**Dimethyllysine**

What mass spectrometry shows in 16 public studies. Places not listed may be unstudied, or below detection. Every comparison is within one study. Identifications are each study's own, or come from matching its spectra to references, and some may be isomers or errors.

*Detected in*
* blood (Homo sapiens): 7 studies
* cultured cells (Schizosaccharomyces pombe): 4 studies
* blood plasma (Homo sapiens): 3 studies
* red blood cells (Homo sapiens): 3 studies
* urine (Homo sapiens): 1 study
* saliva (Homo sapiens): 1 study
* ciPTEC cells (Homo sapiens): 1 study
* THP-1 cells (Homo sapiens): 1 study
* skin (Mus musculus): 1 study
* blood (Mus musculus): 1 study
* dorsal skin (Mus musculus): 1 study
* bloodstream form (Trypanosoma brucei): 1 study

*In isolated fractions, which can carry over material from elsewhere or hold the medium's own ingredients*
* red blood cells, erythrocytes (Homo sapiens): 1 study

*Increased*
* Schizosaccharomyces pombe 972 h- cells grown in EMM2 minimal medium; 0.02% glucose (starvation) vs 2% glucose: 2.1x (n=3)
* Schizosaccharomyces pombe 972 h- cells grown in EMM2 minimal medium; 0.03% glucose vs 2% glucose: 2.5x (n=3)
* Schizosaccharomyces pombe 972 h- cells grown in EMM2 minimal medium; 0.04% glucose vs 2% glucose: 2x (n=3)
* wild-type Schizosaccharomyces pombe 972 h- cells grown in EMM2 medium; 30 min nitrogen starvation vs before starvation: 1.6x (n=3)
* wild-type Schizosaccharomyces pombe 972 h- cells grown in EMM2 medium; 60 min nitrogen starvation vs before starvation: 2x (n=3)

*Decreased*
* Schizosaccharomyces pombe 972 h- cells grown in EMM2 minimal medium; 0% glucose (fasting) vs 2% glucose: 1.9x (n=3)

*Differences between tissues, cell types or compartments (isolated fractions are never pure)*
* Homo sapiens; plasma vs whole blood: 1.5x higher (n=4)
* Homo sapiens; red blood cell fraction vs plasma: 2x lower (n=4)